Title: Metabolites detected in blood plasma of young mice from a lysine-restriction obesity study

Blood plasma was taken from young mice in a study of how restricting dietary lysine affects obesity through the gut microbiota, with samples from all experimental groups combined. The study traced the effect to the gut bacterium Parabacteroides goldsteinii and to methylimidazoleacetic acid, which the authors report this bacterium produces. Metabolites were extracted with organic solvent and profiled by untargeted liquid chromatography–mass spectrometry.

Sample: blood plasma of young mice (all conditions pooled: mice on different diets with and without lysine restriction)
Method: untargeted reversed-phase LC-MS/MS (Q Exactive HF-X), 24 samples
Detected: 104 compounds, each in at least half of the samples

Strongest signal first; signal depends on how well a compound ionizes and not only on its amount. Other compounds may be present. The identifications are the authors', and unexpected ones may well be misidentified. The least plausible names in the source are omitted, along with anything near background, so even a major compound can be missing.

LPC 16:0; LPC 18:2; LPC 20:4; PC 16:0_22:6; PC 16:0_20:4; LPC 16:1; LPC 22:6; LPC 22:5; Sphinganine; CAR 18:1; Tryptophan; LPC 20:2; PC 18:0_22:6; LPC 17:0; PC 16:0_18:2; LPE 20:4; Creatine.
LPE 22:6; Carnitine; LPC 14:0; LPE 18:2; LPC 20:1; CAR 4:0; LPE 16:0; p-Cresol sulfate; LPE 18:1; DG 18:0_18:2; CAR 2:0; Indoxyl sulfate; Betaine; PC 16:1_22:6; LPI 20:4; 2-Hydroxy-3-methylbutyric acid; LPC 18:3.
Malic acid; CAR 3:0; Arginine; LPE 18:0; Glucose; Proline; CAR 12:0; Pantothenic acid; Taurine; Glycerophosphocholine; CAR 6:0; N1-Methyl-4-pyridone-3-carboxamide; gamma-Glu-Leu; 3-Hydroxyanthranilic acid; N-Acetyltryptophan; Cysteine-glutathione disulfide; Hydroxyphenyllactic acid.
9,10-DiHOME; Tetradecanedioic acid; 2-Methylbutyrylcarnitine; AMP; Phenylacetylglycine; Hexadecanedioic acid; Tyrosine; N-Acetylleucine; Glutathione disulfide; 5'-Methylthioadenosine; Indolelactic acid; Glutamine; Nicotinamide; CAR 10:0; Gluconic acid; LPC 22:4; Methylimidazoleacetic acid.
gamma-Glu-Phe; 3-Methylhistidine; Allantoin; CAR 8:0; Uric acid; N2-Acetylornithine; N-Acetylmethionine; Cholic acid; N-Acetylvaline; Deoxyuridine; N6,N6,N6-Trimethyllysine; N-Acetylphenylalanine; Deoxycholic acid; gamma-Glu-Tyr; Adenosine; Suberic acid; Urocanic acid.
Ascorbic acid; Uridine; LPE 16:1; IMP; Citrulline; Thymidine; N-Acetylaspartic acid; Glutamic acid; N-Acetylglutamic acid; Cytidine; Spermidine; CAR 4:0;OH; Phenyllactic acid; N-Acetyltyrosine; N-Lactoyl-phenylalanine; Indole-3-propionic acid; Trimethylamine N-oxide.
7-Ketodeoxycholic acid; Erythronic acid.

Lysophosphatidylcholines, especially LPC 16:0, LPC 18:2 and LPC 20:4, lead the list, followed by phosphatidylcholines and acylcarnitines. These are the lipoprotein- and albumin-bound lipids expected in plasma. Gut-microbial co-metabolites such as p-cresol sulfate, indoxyl sulfate and phenylacetylglycine are also present, as is a methylimidazoleacetic acid whose ring position is not specified.